# Metabolites in serum of sham-operated C57BL/6 mice, positive-mode LC-MS

This is blood serum from C57BL/6 mice six weeks after a sham abdominal operation, the control for surgical removal of the gallbladder. The mice were fed an experimental diet only during the dark phase of a 12-hour light-dark cycle. Metabolites were profiled by untargeted reverse-phase LC-MS in positive ion mode, which favours amino acids, choline-containing lipids and acylcarnitines.

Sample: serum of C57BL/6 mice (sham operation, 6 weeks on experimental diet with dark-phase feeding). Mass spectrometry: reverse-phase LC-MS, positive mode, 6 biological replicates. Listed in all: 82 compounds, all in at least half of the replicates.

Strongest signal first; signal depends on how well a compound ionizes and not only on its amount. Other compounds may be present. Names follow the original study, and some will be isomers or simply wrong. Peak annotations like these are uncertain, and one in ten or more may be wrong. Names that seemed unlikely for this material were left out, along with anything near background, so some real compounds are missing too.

PC 18:1_18:1; PC 18:2_18:2; Isoleucine; Tryptophan; Phenylalanine; LPC 18:3; CAR 2:0; PC 18:0_20:5; SM 34:1;O2; Carnitine; Choline; Nicotinamide; Creatine; S1P; Glutamine; Methionine; MG 18:1; Corticosterone; CAR 16:0; CAR 18:1; Lysine; CAR 18:2; PC 16:0_16:1; Citrulline; LPC 15:0; Pantothenic acid.
Ornithine; 3-Hydroxy-3-methylglutaric acid; Sphingosine; Creatinine; Histidine; CAR 18:0; Phenylacetylglycine; Sphinganine; SDMA; N-Acetyltryptophan; Thymidine; MG 18:2; Hippuric acid; CAR 14:2; Pipecolic acid; N-Acetylphenylalanine; Threonine; CAR 6:0; Cytidine; Lithocholic acid; 1-Methylhistidine; gamma-Glu-Tyr; alpha-Tocopherol; N-Acetylornithine; Kynurenine; Biliverdin.
CAR 10:1; Hydroxyproline; 7-Ketocholesterol; CAR 12:1; 5-Hydroxyindoleacetic acid; Stearoyl ethanolamide; Glu-Gln; N-Acetyltyrosine; Spermidine; CAR 10:0; Indole-3-acetic acid; Kynurenic acid; Cholic acid; trans-3-Indoleacrylic acid; N4-Acetylcytidine; Leu-Pro; Pro-Hyp; Xanthurenic acid; 4-Guanidinobutanoic acid; Asparagine; 5'-Methylthioadenosine; CAR 3:0; Asp-Phe; Ala-Ala; Genistein 4'-O-glucuronide; SM 18:1;O2/18:0.
Biotin; Genistein; Equol; N2,N2-Dimethylguanosine.

Phosphatidylcholines, essential amino acids such as isoleucine, tryptophan and phenylalanine, and carnitine with acetylcarnitine lead the list. Acylcarnitines of several chain lengths are detected. These are the transport form of fatty acids entering mitochondrial beta-oxidation. Soy isoflavones and equol, which gut bacteria make from daidzein, reflect the diet.